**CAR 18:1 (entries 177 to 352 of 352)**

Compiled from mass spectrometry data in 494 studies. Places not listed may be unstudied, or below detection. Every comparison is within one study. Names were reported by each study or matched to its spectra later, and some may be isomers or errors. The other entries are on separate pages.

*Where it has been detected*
• ISE6 cells (Ixodes scapularis)	1 study
• ISE6 cells (Ixodes scapularis with Anaplasma phagocytophilum)	1 study
• ISE6 cells (Ixodes scapularis with Borrelia burgdorferi)	1 study
• ISE6 cells (Ixodes scapularis with Rickettsia buchneri)	1 study
• forewing (Lycorma delicatula)	1 study
• anterior insular cortex (Macaca fascicularis)	1 study
• parietal cortex (Macaca fascicularis)	1 study
• primary visual cortex (Macaca fascicularis)	1 study
• colon (Macaca fascicularis)	1 study
• intestinal contents (Micropterus salmoides)	1 study
• bone marrow-derived dendritic cells (Mus musculus)	1 study
• glioblastoma (Mus musculus)	1 study
• chondrocytes (Mus musculus)	1 study
• duodenal contents (Mus musculus)	1 study
• jejunal contents (Mus musculus)	1 study
• ileal contents (Mus musculus)	1 study
• enthesis interstitial fluid (Mus musculus)	1 study
• brown adipocytes (Mus musculus)	1 study
• sperm (Mus musculus)	1 study
• testis (Mus musculus)	1 study
• oral squamous cell carcinoma (Mus musculus)	1 study
• femur (Mus musculus)	1 study
• hepatocellular carcinoma (Mus musculus)	1 study
• feces (Mus musculus with Rhizopus microsporus)	1 study
• BV-2 cells (Mus musculus)	1 study
• frontal lobe (Mus musculus)	1 study
• skin wound (Mus musculus)	1 study
• spleen B cells (Mus musculus)	1 study
• 4T1 tumor (Mus musculus)	1 study
• skin (Mus musculus)	1 study
• tear fluid (Mus musculus)	1 study
• feces (Mus musculus with Saccharomyces boulardii)	1 study
• C2C12 cells (Mus musculus)	1 study
• intestine (Mus musculus)	1 study
• left ventricle (Mus musculus)	1 study
• liver tumor (Mus musculus)	1 study
• colorectal tumor (Mus musculus)	1 study
• colon contents (Mus musculus with Toxoplasma gondii)	1 study
• subcutaneous adipose tissue (Mus musculus)	1 study
• renal proximal tubule cells (Mus musculus)	1 study
• gut contents (Mus musculus)	1 study
• stomach (Mus musculus)	1 study
• heart ventricle (Mus musculus)	1 study
• lens (Mus musculus)	1 study
• lens fiber cells (Mus musculus)	1 study
• epididymal white adipose tissue (Mus musculus)	1 study
• visceral white adipose tissue (Mus musculus)	1 study
• liver (Mus musculus with Salmonella enterica)	1 study
• prostate (Mus musculus)	1 study
• placenta (Mus musculus)	1 study
• fetal serum (Mus musculus)	1 study
• brown adipose tissue (Mus musculus)	1 study
• embryonic fibroblasts (Mus musculus)	1 study
• bone marrow-derived macrophages (Mus musculus)	1 study
• eye (Mus musculus)	1 study
• RAW264.7 cells (Mus musculus)	1 study
• striatum (Mus musculus)	1 study
• articular cartilage (Mus musculus)	1 study
• alveolar macrophages (Mus musculus)	1 study
• abdominal aorta (Oryctolagus cuniculus)	1 study
• longissimus dorsi muscle (Ovis aries)	1 study
• skeletal muscle satellite cells (Ovis aries)	1 study
• rumen contents (Ovis aries)	1 study
• brain (Rattus norvegicus)	1 study
• colon (Rattus norvegicus)	1 study
• lung (Rattus norvegicus)	1 study
• kidney (Rattus norvegicus)	1 study
• myocardium (Rattus norvegicus)	1 study
• hepatocytes (Rattus norvegicus)	1 study
• intestine (Seriola dumerili)	1 study
• midgut (Sesamia inferens)	1 study
• intestinal contents (Siniperca chuatsi)	1 study
• cecal content (Sus scrofa)	1 study
• cervix (Sus scrofa)	1 study
• endometrium (Sus scrofa)	1 study
• colon contents (Sus scrofa)	1 study
• backfat (Sus scrofa)	1 study
• abdominal subcutaneous adipose tissue (Sus scrofa)	1 study
• perivascular adipose tissue (Sus scrofa)	1 study
• bone marrow adipose tissue (Sus scrofa)	1 study
• epicardial adipose tissue (Sus scrofa)	1 study
• subcutaneous adipose tissue (Sus scrofa)	1 study
• intermuscular adipose tissue (Sus scrofa)	1 study
• mammary adipose tissue (Sus scrofa)	1 study
• pericardial adipose tissue (Sus scrofa)	1 study
• placenta (Sus scrofa)	1 study
• milk (Sus scrofa)	1 study
• heart (Sus scrofa)	1 study
• liver (Sus scrofa)	1 study
• ileum (Sus scrofa)	1 study
• pupa (Telenomus remus)	1 study
• larva (Tenebrio molitor)	1 study
• larva (Thitarodes xiaojinensis)	1 study
• larva (Thitarodes xiaojinensis with Ophiocordyceps sinensis)	1 study
• feces (Trachemys scripta elegans)	1 study
• hindgut (microbial community with Bombus terrestris)	1 study

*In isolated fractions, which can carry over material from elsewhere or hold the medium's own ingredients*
• PANC-1 cells, culture medium (Homo sapiens)	1 study
• gastric cancer organoids, culture medium (Homo sapiens)	1 study
• HCE-T cells, culture medium (Homo sapiens)	1 study

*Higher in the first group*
• cisplatin (10 µM, 24 h) vs control — cisplatin-resistant human A2780/DDP ovarian cancer cells — 3.1x (n=3)
• influenza A H1N1 (WSN) infection vs mock — human A549 lung adenocarcinoma cells — 4.6x (n=6)
• monocrotaline-induced PAH vs solvent control — blood plasma of rats — 2.1x (n=6)
• high-fat high-fructose diet vs basal diet (10 weeks) — blood plasma of male Sprague-Dawley rats — 1.7x (n=6)
• day 21 vs day 10 of experimental autoimmune myocarditis, vehicle-treated — blood plasma of male BALB/c mice with experimental autoimmune myocarditis — 1.7x (n=6)
• transplant recipients without GvHD (day 90) vs healthy sibling donors — EDTA blood plasma of adults — 1.5x (n=31)
• blood held at 37 °C vs 4 °C before centrifugation, fasting donors — EDTA blood plasma from fasting healthy adults — 1.5x (n=66)
• blood held at 37 °C vs 4 °C before centrifugation, non-fasting donors — EDTA blood plasma from non-fasting healthy adults — 1.9x (n=51)
• high-fat diet vs normal diet, both with LPS — blood serum of LPS-treated mice — 1.6x (n=6)
• intratracheal LPS (8 h) vs saline — serum of male C57BL/6 mice — 2.1x (n=5)
• Saccharomyces boulardii vs none, both with acute pancreatitis — blood serum of C57BL/6 mice with cerulein-induced acute pancreatitis — 1.8x (n=6)
• podophyllotoxin (20 mg/kg/day) vs control — serum of Sprague-Dawley rats — 2x (n=7)
• forced-swimming fatigue vs normal control — serum of Sprague-Dawley rats — 2.7x (n=3)
• end-stage renal disease vs healthy — blood serum of adults — 1.8x (n=68)
• calorie restriction (fasted overnight) vs ad libitum feeding (not fasted) — blood serum of 87-week-old female C57BL/6J mice — 1.6x (n=8)
• calorie restriction in two meals (fasted overnight) vs ad libitum feeding (not fasted) — blood serum of 87-week-old female C57BL/6J mice — 1.7x (n=8)
• LPS (6 h) vs unstimulated — bone marrow-derived macrophages from male C57BL/6 mice, differentiated with L929-conditioned medium — 1.5x (n=4)
• middle cerebral artery occlusion stroke vs sham surgery — brain of rats — 11x (n=6)
• tumour vs adjacent normal tissue, patients over 65 — breast tissue from women with hormone receptor-positive invasive breast cancer — 1.9x (n=9)
• dark-phase onset (ZT12) vs light-phase onset (ZT0) — interscapular brown adipose tissue of chow-fed male C57BL/6J mice — 3.8x (n=4)
• surgically induced reflux esophagitis vs sham surgery, both given saline — lower esophagus of male Wistar rats — 1.7x (n=6)
• podophyllotoxin vs control — colonic feces of Sprague-Dawley rats — 57x (n=7)
• gonadotropin-treated idiopathic hypogonadotropic hypogonadism vs healthy — feces of men — 4x (n=13)
• cefaclor exposure vs no antibiotic — feces of male C57BL/6J mice — 2.2x (n=10)
• inflammatory bowel disease vs healthy controls — human feces — 10x (n=43)
• cecal transfer from exercise-trained vs sedentary donors, both with hindlimb immobilization — gastrocnemius muscle of adult female C57BL/6J mice — 1.8x (n=9)
• ECI2 overexpression vs negative control vector — human HCT116 colorectal cancer cells — 2.4x (n=3)
• fumin mutant vs iso31 control — heads of mixed-sex adult Drosophila melanogaster on the iso31 background — 2.9x (n=5)
• redeye mutant vs iso31 control — heads of mixed-sex adult Drosophila melanogaster on the iso31 background — 2.5x (n=5)
• two-hit HFpEF (high-fat diet + L-NAME) vs control — heart tissue of mice — 2.5x (n=3)
• high-fat diet vs chow, wild type at 2 months — heart ventricle tissue of mice — 2.8x (n=10)
• high-fat diet vs chow, wild type at 4 months — heart ventricle tissue of mice — 5.9x (n=10)
• high-fat diet vs chow, wild type at 10 months — heart ventricle tissue of mice — 4.3x (n=6)
• high-fat diet vs chow, ob/ob at 2 months — heart ventricle tissue of mice — 4.9x (n=10)
• high-fat diet vs chow, ob/ob at 10 months — heart ventricle tissue of mice — 2.5x (n=10)
• 3-bromopyruvate (2 h) vs water vehicle — human Hep-G2 hepatoblastoma cells — 20x (n=4)
• FCCP (2 h) vs DMSO vehicle — human Hep-G2 hepatoblastoma cells — 9.8x (n=4)
• menadione (2 h) vs DMSO vehicle — human Hep-G2 hepatoblastoma cells — 9.1x (n=4)
• mevastatin (2 h) vs DMSO vehicle — human Hep-G2 hepatoblastoma cells — 3.3x (n=4); this study has 3 more such comparisons
• IDH1 overexpression vs empty vector — human nasopharyngeal carcinoma HONE-1 cells — 2.3x (n=6)
• high-fat diet vs control diet — intestinal contents of largemouth bass (Micropterus salmoides) — 5.3x (n=6)
• ccRCC tumour vs adjacent normal kidney — surgically resected human kidney tissue from clear cell renal cell carcinoma patients — 4.8x (n=11)
• heat stress (39 °C, 10 h/day, 7 days) vs normal temperature, both with saline gavage — liver of 8-week-old Kunming mice — 1.9x (n=3)
• high-fat high-sucrose diet vs low-fat low-sucrose diet — liver of C57BL/6 mice — 1.7x (n=8)
• high-fat high-sucrose diet vs chow, both with NaCl water, 12 months old — liver left lateral lobe of male C57BL/6J mice — 12x (n=8)
• NF2 knockout vs control sgRNA — human NCI-H2452 pleural mesothelioma cells — 1.6x (n=6)
• Lactobacillus crispatus transwell co-culture (48 h) vs no bacteria — human SiHa cervical cancer cells — 3.6x (n=8)
• embryonic day 27 vs embryonic day 21 — skin of female Yulin black duck embryos — 3.8x (n=6)
• acute wound edge day 7 vs unwounded skin — skin biopsies from the lower leg of older human adults — 6.3x (n=13)
• acute wound edge day 7 vs day 1 — skin biopsies from the lower leg of older human adults — 3.3x (n=13)
• chronic venous ulcer edge vs unwounded skin — skin biopsies from the lower leg of older human adults — 4.8x (n=9)
• DCATH-2 training vs medium, both restimulated with LPS for 24 h — PMA-differentiated human THP-1 macrophage-like cells — 4.2x (n=3)

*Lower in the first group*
• Newcastle disease virus infection (MOI 3, 24 h) vs mock — human A549 lung carcinoma cells — 1.9x (n=5)
• COVID-19 convalescents with faded antibodies vs healthy — human blood plasma — 2.2x (n=30)
• Nitroproston vs saline vehicle, 2 min after injection — blood plasma of adult Chinchilla rabbits — 2.2x (n=6)
• Nitroproston vs saline vehicle, 6 min after injection — blood plasma of adult Chinchilla rabbits — 2x (n=6)
• Nitroproston vs saline vehicle, 8 min after injection — blood plasma of adult Chinchilla rabbits — 2.6x (n=6)
• Nitroproston vs saline vehicle, 12 min after injection — blood plasma of adult Chinchilla rabbits — 2.6x (n=6); this study has 2 more such comparisons
• 20% fermented brewer's spent grains diet vs basal diet — serum of 21-day-old male white-feathered broiler chickens — 2.7x (n=6)
• carbapenem-susceptible K. pneumoniae sepsis vs culture-negative sepsis — serum of adult sepsis patients — 1.7x (n=15)
• carbapenem-resistant K. pneumoniae sepsis vs culture-negative sepsis — serum of adult sepsis patients — 1.6x (n=15)
• IFN-γ priming vs none, both LPS-stimulated — bone marrow-derived macrophages from male C57BL/6 mice, differentiated with L929-conditioned medium — 1.9x (n=4)
• non-fermented celery juice (4 weeks) vs untreated, both diabetic — colonic contents of male C57BL/6J mice — 6.3x (n=7)
• blue-light exposure vs control — human corneal epithelial cells — 2x (n=6)
• Pkm2 knockout (4-hydroxytamoxifen-induced Cre-ER) vs wild type — immortalized mouse embryonic fibroblasts (Pkm2 floxed, Cre-ER) — 2.2x (n=4)
• ERRα knockout vs wild type — hearts of 15-week-old male FVB mice — 1.6x (n=8)
• ErbB2 knock-in plus ERRα knockout vs wild type — hearts of 15-week-old male FVB mice — 3.3x (n=8)
• hepatocyte PGC-1α4 overexpression vs Alb-Cre control, females on MASLD diet — liver of female mice fed a high-fat, high-fructose, cholesterol-rich diet — 2.3x (n=10)
• hepatocyte PGC-1α4 overexpression vs Alb-Cre control, males on MASLD diet — liver of male mice fed a high-fat, high-fructose, cholesterol-rich diet — 1.8x (n=11)
• Malus hupehensis leaf extract (1.68 g/kg, 10 days) vs saline, both with carbon tetrachloride-induced liver injury — liver of male C57BL/6J mice — 1.7x (n=7)
• high altitude (4250 m) vs low altitude (2960 m) population — liver of adult male wild toad-headed lizards (Phrynocephalus vlangalii) — 1.9x (n=10)
• 4 months old vs 2 months old — ovaries of female Jining Gray goats — 2x (n=5)
• FACS sorting vs directly pelleted — thioglycollate-elicited peritoneal macrophages of 12-week-old C57BL/6 mice — 1.7x (n=5)
• BCR knockout vs wild type, both with oligomycin (1 µM overnight) — human Ramos Burkitt lymphoma cells — 2.8x (n=4)
• gonadotropin-treated idiopathic hypogonadotropic hypogonadism vs healthy — seminal plasma of men — 2x (n=13)
• high-fat diet vs standard diet, wild type — skeletal muscle of adult male C57BL/6J mice — 2.6x (n=5)
• germ cell-specific Cpt1b knockout vs control — spermatozoa from the cauda epididymis of 8-week-old male mice — 3x (n=10)